Fecal anionic metabolites in DSS-colitic mice given a therapeutic D-lactate-free probiotic

Mice drank 2% dextran sulfate sodium for 5 days to induce colitis and then plain water for 5 days. During the recovery period, from day 5, one group received a daily oral cocktail of Lactobacillus rhamnosus GG and three Bifidobacterium strains chosen because they do not produce D-lactate. Feces from this group and from DSS-only mice were compared on day 10 by targeted negative-mode HILIC mass spectrometry.

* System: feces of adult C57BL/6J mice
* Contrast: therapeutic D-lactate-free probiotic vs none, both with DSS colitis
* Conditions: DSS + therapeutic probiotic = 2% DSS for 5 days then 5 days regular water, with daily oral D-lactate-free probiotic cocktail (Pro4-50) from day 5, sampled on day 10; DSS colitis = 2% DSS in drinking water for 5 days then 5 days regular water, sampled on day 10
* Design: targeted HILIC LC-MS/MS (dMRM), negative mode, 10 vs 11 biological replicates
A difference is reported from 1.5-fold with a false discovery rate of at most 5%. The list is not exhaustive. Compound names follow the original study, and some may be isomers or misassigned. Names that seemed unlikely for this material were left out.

Of 57 compounds compared, 11 were higher and 10 lower in “DSS + therapeutic probiotic” than in “DSS colitis”.

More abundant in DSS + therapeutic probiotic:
* Hydroquinone	6.4x
* Dihydrouracil	5.5x
* FAD	5.1x
* Cysteic acid	3.5x
* Suberic acid	3.1x
* Pyridoxal	2.9x
* dTMP	2.4x
* Uracil	2.4x
* Pyridoxine	2.2x
* Xanthine	2.1x
* Glyceric acid	1.6x

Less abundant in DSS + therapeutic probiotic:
* Quinic acid	7.1x
* Gluconic acid	5.5x
* Lactic acid	3.1x
* Threonine	2.8x
* Hydroxyphenyllactic acid	2.6x
* N-Acetylleucine	2.3x
* 2-Hydroxybutyric acid	1.7x
* N-Acetylphenylalanine	1.7x
* Aspartic acid	1.6x
* 3-Hydroxybutyric acid	1.6x

With the probiotic, hydroquinone, FAD, cysteic acid, B6 vitamers and uracil are higher, and quinic, gluconic and lactic acids and threonine are lower. The treated mice look much like mice never given DSS, so the difference largely tracks how severe the colitis was. Lactate here combines both enantiomers.